**Vanillic acid**

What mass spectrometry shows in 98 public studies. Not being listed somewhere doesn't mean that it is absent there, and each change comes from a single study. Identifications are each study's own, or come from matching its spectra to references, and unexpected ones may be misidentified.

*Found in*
feces (Homo sapiens)	14 studies
feces (Mus musculus)	7 studies
urine (Homo sapiens)	5 studies
rumen fluid (Bos taurus)	2 studies
colon contents (Mus musculus)	2 studies
cecal contents (Mus musculus)	2 studies
grain (Oryza sativa)	2 studies
leaf (Plantago lanceolata)	2 studies
leaf (Triticum aestivum)	2 studies
leaf (Amaranthus caudatus)	1 study
seed (Amaranthus caudatus)	1 study
root (Arabidopsis thaliana)	1 study
whole plant (Arabidopsis thaliana)	1 study
seed (Arabidopsis thaliana)	1 study
taproot (Beta vulgaris)	1 study
rumen fluid (Bos grunniens)	1 study
leaf (Bougainvillea spectabilis)	1 study
seed (Chenopodium quinoa)	1 study
whole plant (Cremastra appendiculata)	1 study
needle (Cryptomeria fortunei)	1 study
hypocotyl (Cucurbita moschata)	1 study
root (Cucurbita pepo)	1 study
floral nectar (Eriobotrya japonica)	1 study
honey (Eriobotrya japonica)	1 study
feces (Felis catus)	1 study
root (Fragaria x ananassa)	1 study
fine root (Galium mollugo)	1 study
cecal contents (Gallus gallus)	1 study
leaf (Ginkgo biloba)	1 study
leaf (Glycine max)	1 study
root (Glycine max)	1 study
seed (Glycine max)	1 study
stem (Glycine max)	1 study
root (Gossypium hirsutum)	1 study
blood plasma (Homo sapiens)	1 study
grain (Hordeum vulgare)	1 study
leaf (Kandelia obovata)	1 study
fine root (Knautia arvensis)	1 study
leaf (Lathyrus pratensis)	1 study
fine root (Lathyrus pratensis)	1 study
fine root (Lotus corniculatus)	1 study
bud (Lycium barbarum)	1 study
root (Medicago sativa)	1 study
leaf (Medicago x varia)	1 study
fine root (Medicago x varia)	1 study
colonic contents (Mus musculus)	1 study
leaf (Nicotiana tabacum)	1 study
root (Nicotiana tabacum)	1 study
root (Oldenlandia corymbosa)	1 study
stem (Oldenlandia corymbosa)	1 study
flower (Oldenlandia diffusa)	1 study
fruit (Oldenlandia diffusa)	1 study
leaf (Oldenlandia diffusa)	1 study
root (Oldenlandia diffusa)	1 study
stem (Oldenlandia diffusa)	1 study
developing grain (Oryza sativa)	1 study
leaf (Oryza sativa)	1 study
leaf sheath (Oryza sativa)	1 study
leaf (Osmanthus fragrans)	1 study
rumen fluid (Ovis aries)	1 study
fruit (Panax ginseng)	1 study
fine root (Plantago lanceolata)	1 study
leaf (Plantago media)	1 study
fine root (Plantago media)	1 study
fine root (Prunella vulgaris)	1 study
root (Prunus mume with Prunus persica)	1 study
root (Prunus mume)	1 study
leaf (Ranunculus acris)	1 study
cecal contents (Rattus norvegicus)	1 study
callus (Rhododendron bailiense)	1 study
shoot (Secale cereale)	1 study
leaf (Solanum tuberosum)	1 study
shoot (Solanum tuberosum)	1 study
seed (Sorghum bicolor)	1 study
whole plant (Spirodela polyrhiza)	1 study
fine root (Taraxacum officinale)	1 study
anther (Triticum aestivum with Fusarium graminearum)	1 study
grain (Triticum aestivum)	1 study
bark (Ulmus parvifolia)	1 study
seed (Ulmus parvifolia)	1 study
fine root (Vicia cracca)	1 study
stem (Vitex negundo)	1 study
leaf (Vitex negundo)	1 study
cane (Vitis vinifera)	1 study
leaf (Withania somnifera)	1 study
grassland soil (microbial community)	1 study
rhizosphere soil (microbial community with Salix matsudana)	1 study
forest soil (microbial community)	1 study
supragingival dental plaque (microbial community with Homo sapiens)	1 study
stinky tofu brine (microbial community with Glycine max)	1 study
rhizosphere soil (microbial community with Arachis hypogaea)	1 study

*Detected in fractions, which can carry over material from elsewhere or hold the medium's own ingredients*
flower, culture medium (Dendrobium officinale)	1 study
leaf, nanovesicles (Eruca vesicaria subsp. sativa)	1 study
root, root exudate (Gardenia jasminoides)	1 study
root exudate (Haloxylon ammodendron)	1 study
root, root exudates (Musa acuminata)	1 study
root exudate (Oryza sativa)	1 study

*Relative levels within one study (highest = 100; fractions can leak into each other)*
Vitex negundo: stem 100, leaf 32, flower 3

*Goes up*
elevated temperature vs ambient, inferior spikelets at 30 days after flowering, in dehulled developing grains from inferior spikelets of field-grown rice: 1.8× (n=6)
elevated temperature vs ambient, superior spikelets at 30 days after flowering, in dehulled developing grains from superior spikelets of field-grown rice: 2.5× (n=6)
8 weeks after transfer to LBNL (LBNL chow) vs at UNC (UNC chow), in feces of Collaborative Cross mice: 1.9× (n=48)
inflammatory bowel disease vs healthy controls, in human feces: 2.5× (n=43)
50 vs 30 days after pollination, in exocarp of developing Juglans mandshurica fruit: 4.3× (n=3)
70 vs 30 days after pollination, in exocarp of developing Juglans mandshurica fruit: 7.2× (n=3)
90 vs 30 days after pollination, in exocarp of developing Juglans mandshurica fruit: 1.8× (n=3)
black rice varieties vs brown rice varieties, in mature unmilled grains of Asian rice (Oryza sativa) varieties: 16× (n=4)
black rice varieties vs red rice varieties, in mature unmilled grains of Asian rice (Oryza sativa) varieties: 25× (n=24)
rsl2 rsl4 double mutant vs wild type Col-0, in roots of soil-grown Arabidopsis thaliana plants: 2.9× (n=3)
5 d rewatering after drought vs drought, cultivar Ganon 3, in roots of alfalfa (Medicago sativa) seedlings: 1.8× (n=6)
ultra-processed diet vs unprocessed diet (2 weeks each, crossover), in urine (spot and 24-h) of adults in an inpatient feeding trial: 1.8× (n=20)

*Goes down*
loquat honey vs loquat nectar, in mature loquat (Eriobotrya japonica) honey made by honey bees vs floral nectar of loquat (Eriobotrya japonica): 13× (n=3)
Prunus mume rootstock vs Prunus persica rootstock, in root graft interface of Prunus mume 'Longyan' grafted plants: 4.4× (n=6)
7 d drought vs well watered, cultivar Ganon 3, in roots of alfalfa (Medicago sativa) seedlings: 1.7× (n=6)
7 d drought vs well watered, cultivar WL168, in roots of alfalfa (Medicago sativa) seedlings: 2.2× (n=6)
PpPEPC1b overexpression vs wild type, both under low phosphate, in root exudates of hydroponically grown Oryza sativa Zhonghua 11 plants: 2× (n=3)

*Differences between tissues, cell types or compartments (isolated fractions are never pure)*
flower vs leaf, in Oldenlandia corymbosa: 4.1× lower (n=6)
flower vs leaf, in Oldenlandia diffusa: 1.8× lower (n=6)
flower vs stem, in Vitex negundo: 27× lower (n=3)
flower vs leaf, in Vitex negundo: 10× lower (n=3)
fruit vs flower, in Oldenlandia corymbosa: 3.8× higher (n=6)
leaf vs root, in Oldenlandia corymbosa: 2.7× lower (n=6)
leaf vs root, in Oldenlandia diffusa: 12× higher (n=6)
leaf vs fine root, in Arrhenatherum elatius: 1.8× lower (n=24)
leaf vs fine root, in Galium mollugo: 7.1× lower (n=17)
leaf vs fine root, in Knautia arvensis: 3.6× lower (n=24)
leaf vs fine root, in Prunella vulgaris: 6.5× lower (n=28); this study has 2 more such comparisons
stem vs root, in Oldenlandia corymbosa: 4.2× higher (n=6)
stem vs root, in Oldenlandia diffusa: 18× higher (n=6)
stem vs leaf, in Vitex negundo: 3.1× higher (n=3)